# Free fatty acids detected in serum of healthy adults by negative-mode reversed-phase LC-MS

Serum was collected in the morning from healthy adults, with no clinical diagnosis and normal test results, who served as controls in a study of osteoarticular tuberculosis. Lipids were extracted with methanol and methyl tert-butyl ether and analysed by reversed-phase liquid chromatography with negative-mode electrospray on an Orbitrap instrument. This mode mainly captures acidic lipids such as non-esterified fatty acids.

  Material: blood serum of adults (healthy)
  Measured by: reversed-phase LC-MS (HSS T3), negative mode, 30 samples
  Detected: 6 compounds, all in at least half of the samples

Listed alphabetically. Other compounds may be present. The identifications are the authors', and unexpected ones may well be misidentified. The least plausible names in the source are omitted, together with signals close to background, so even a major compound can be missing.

  Arachidonic acid
  Docosahexaenoic acid
  Linoleic acid
  Oleic acid
  Palmitic acid
  Stearic acid

The identified compounds include long-chain non-esterified fatty acids, both saturated (palmitic, stearic) and unsaturated (oleic, linoleic, arachidonic, docosahexaenoic). These circulate in serum largely bound to albumin.